== Lipid changes after MBOAT7 targeting in MMD-overexpressing human OVCAR-8 ovarian carcinoma cells ==

MMD is a Golgi scaffold protein that promotes the flow of arachidonic acid into phosphatidylinositol through the acyl-CoA synthetase ACSL4 and the acyltransferase MBOAT7. OVCAR-8 ovarian carcinoma cells overexpressing MMD were edited with guides against MBOAT7, kept as a bulk population, and compared with MMD-overexpressing cells given a non-targeting guide. This tests whether MMD's effects on lipids need MBOAT7. Whole-cell lipids were measured by reverse-phase LC-MS in positive mode.

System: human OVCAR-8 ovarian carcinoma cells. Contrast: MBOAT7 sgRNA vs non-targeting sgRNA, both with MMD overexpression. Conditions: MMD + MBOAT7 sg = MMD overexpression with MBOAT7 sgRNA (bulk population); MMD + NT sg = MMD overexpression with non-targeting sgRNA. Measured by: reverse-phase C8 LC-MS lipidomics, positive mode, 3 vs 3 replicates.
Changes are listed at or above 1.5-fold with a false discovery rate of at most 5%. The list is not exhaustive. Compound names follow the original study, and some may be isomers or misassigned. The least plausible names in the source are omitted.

Of 161 compounds compared, 18 were higher and 3 lower in “MMD + MBOAT7 sg” than in “MMD + NT sg”.

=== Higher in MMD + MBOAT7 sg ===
CE 22:4: 4.3×, 3/3 agree; TG 48:4: 2.9×, 3/3 agree; CE 22:5: 2.6×, 3/3 agree; CE 14:0: 2.6×, 3/3 agree; CE 20:3: 2.3×, 3/3 agree; LPC 24:0: 2.2×, 3/3 agree; CE 18:0: 2×, 3/3 agree; TG 50:5: 1.9×, 3/3 agree; CE 20:4: 1.8×, 3/3 agree; CE 20:5: 1.8×, 3/3 agree.
CE 22:6: 1.7×, 3/3 agree; CE 18:1: 1.6×, 3/3 agree; PE 36:4: 1.6×, 3/3 agree; DG 32:2: 1.6×, 3/3 agree; PE 32:1: 1.6×, 3/3 agree; PC 34:4: 1.5×, 3/3 agree; DG 36:4: 1.5×, 3/3 agree; CE 16:1: 1.5×, 3/3 agree.

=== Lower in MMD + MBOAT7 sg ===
DG 38:4: 2.7×, 3/3 agree; PI 38:4: 2×, 3/3 agree; TG 60:12: 1.7×, 3/3 agree.

Cholesteryl esters rise across many acyl chains, most strongly CE 22:4, together with some unsaturated triglycerides and diacylglycerols. PI 38:4 and DG 38:4 fall about two- to threefold even with MMD overexpressed. The edited cells are a bulk population rather than a clone.